## Streptococcus pyogenes 5448 (M1T1) cells in human serum compared with RPMI 1640: polar metabolites

Strain 5448 is a well-studied invasive isolate of the M1T1 clone of Streptococcus pyogenes. Bacteria from overnight broth culture were transferred for 2 h into pooled human serum, as a model of bloodstream infection, or into RPMI 1640 medium. After quenching in cold PBS and washing, their polar metabolites were extracted and measured by HILIC LC–MS in negative ion mode.

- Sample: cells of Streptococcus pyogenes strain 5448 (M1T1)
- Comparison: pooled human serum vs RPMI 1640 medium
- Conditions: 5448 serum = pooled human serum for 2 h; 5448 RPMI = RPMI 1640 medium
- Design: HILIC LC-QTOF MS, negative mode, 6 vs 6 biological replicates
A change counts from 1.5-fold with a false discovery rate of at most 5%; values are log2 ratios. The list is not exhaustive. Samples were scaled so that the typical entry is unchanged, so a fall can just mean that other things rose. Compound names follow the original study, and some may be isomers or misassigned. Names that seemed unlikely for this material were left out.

Of 56 compounds tested, 3 were higher and 15 lower in “5448 serum” than in “5448 RPMI”.

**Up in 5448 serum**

| molecule | log2 ratio | replicates agreeing |
| --- | --- | --- |
| Tryptophan | +1.8 | 6/6 |
| Histidine | +1.7 | 6/6 |
| Alanine | +0.6 | 6/6 |

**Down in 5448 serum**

| name | log2 ratio | replicates agreeing |
| --- | --- | --- |
| 3-Phosphoglyceric acid | -5.5 | 6/6 |
| UDP-N-acetylglucosamine | -4.4 | 6/6 |
| Orotic acid | -4.2 | 6/6 |
| Phosphoenolpyruvic acid | -2.8 | 6/6 |
| Pantothenic acid | -2.4 | 6/6 |
| Glycine | -2.0 | 6/6 |
| Pyroglutamic acid | -1.8 | 6/6 |
| dUMP | -1.7 | 6/6 |
| Leucine | -1.7 | 6/6 |
| Threonine | -1.7 | 6/6 |
| UDP | -1.6 | 6/6 |
| Glyceric acid | -1.6 | 6/6 |
| Methionine | -1.4 | 6/6 |
| Guanine | -0.9 | 5/6 |
| Coenzyme A | -0.8 | 5/6 |

3-Phosphoglycerate, UDP-N-acetylglucosamine, orotate and phosphoenolpyruvate show the largest drops in serum. Several amino acids, among them glycine, leucine, threonine and methionine, are also lower, while tryptophan and histidine rise. Because the two media supply amino acids in different amounts, amino acid shifts may partly reflect the medium.